**Negative-ion lipid profile of wild-type Mycolicibacterium smegmatis mc2 155 cells**

Wild-type Mycolicibacterium smegmatis mc2 155 was grown to mid-log phase in 7H9 medium with kanamycin. The cells were washed, frozen, extracted with methyl-tert-butyl ether and methanol, and analysed by C30 reverse-phase LC-MS/MS in negative ion mode. Mycobacterial membranes are built mainly from phosphatidylethanolamine, cardiolipin, phosphatidylinositol and phosphatidylinositol mannosides (PIMs), and often carry the branched 19-carbon tuberculostearic acid.

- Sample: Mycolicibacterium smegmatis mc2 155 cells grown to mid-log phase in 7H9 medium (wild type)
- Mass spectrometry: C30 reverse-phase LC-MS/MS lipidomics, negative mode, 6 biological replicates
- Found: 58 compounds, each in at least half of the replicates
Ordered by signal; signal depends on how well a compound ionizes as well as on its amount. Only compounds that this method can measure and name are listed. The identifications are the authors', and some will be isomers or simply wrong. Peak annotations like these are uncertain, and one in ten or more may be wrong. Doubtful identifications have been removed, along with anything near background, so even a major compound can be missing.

- PE 35:0
- PE 35:1
- PE 32:0
- PE 32:1
- PE 34:1
- Ac1PIM1 51:2
- CL 68:4
- Ac1PIM1 50:1
- PE 37:0
- Pantothenic acid
- LPE 16:0
- PE 34:0
- CL 68:3
- Thymidine
- 8-Amino-7-oxononanoic acid
- CL 66:4
- CL 66:3
- LPE 19:0
- Pyroglutamic acid
- PE 36:1
- Phenylalanine
- PG 35:1
- PG 35:0
- Ac1PIM1 53:1
- CL 70:2
- Tyrosine
- CL 68:2
- LPE 16:1
- PG 34:1
- CL 66:2
- CL 64:3
- Succinic acid
- Glutamine
- Stearic acid
- Dethiobiotin
- PA 16:0_18:1
- PI 35:0
- Adenine
- Ac1PIM1 46:1
- CL 64:4
- PG 32:1
- CL 64:2
- CL 16:1_16:1_18:1_18:2
- Ac1PIM1 48:2
- Palmitic acid
- LPE 18:1
- Ac1PIM2 46:1
- CL 66:1
- LPE 18:0
- CL 16:1_16:1_16:2_18:1
- LPG 16:0
- LPG 16:1
- Ac1PIM2 47:1
- CL 64:1
- PIM2 33:1
- PIM2 34:1
- Glutamic acid
- PIM2 35:1

Phosphatidylethanolamines lead the list, with odd-chain species such as PE 35:0 and PE 35:1 at the very top, which fits pairing with tuberculostearic acid. Acylated PIM1 and PIM2 species, cardiolipins and phosphatidylglycerols follow, all typical mycobacterial membrane lipids. Small polar metabolites, including pantothenate and the biotin precursors 8-amino-7-oxononanoate and dethiobiotin, were also carried into the organic phase.